Metabolites identified in whole-grain flour of durum wheat accessions (negative-mode LC-MS)

Whole-grain flour from a diverse panel of durum wheat (Triticum turgidum subsp. durum) landraces and cultivars, grown in a field trial in northern Italy over three seasons, was profiled by untargeted liquid chromatography–mass spectrometry. The study aimed to link grain metabolism to free asparagine, an amino acid that reacts with sugars during baking or frying to form acrylamide. Metabolites were confirmed by matching fragmentation spectra and retention times to reference data.

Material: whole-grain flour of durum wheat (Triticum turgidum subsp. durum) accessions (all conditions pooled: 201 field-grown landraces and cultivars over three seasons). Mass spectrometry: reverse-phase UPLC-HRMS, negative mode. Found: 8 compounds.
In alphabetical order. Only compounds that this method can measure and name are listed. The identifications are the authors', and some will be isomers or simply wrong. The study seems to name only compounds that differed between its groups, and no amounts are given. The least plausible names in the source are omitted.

* Alanine
* Arginine
* Aspartic acid
* Glutamine
* Ornithine
* Phenylalanine
* Serine
* Tyrosine

Every named compound is a free amino acid or a closely related intermediate such as ornithine, consistent with the study's focus on amino acid pathways connected to asparagine. The list comes from a targeted confirmation step rather than a full census of the flour, so compounds not named here were not necessarily undetected.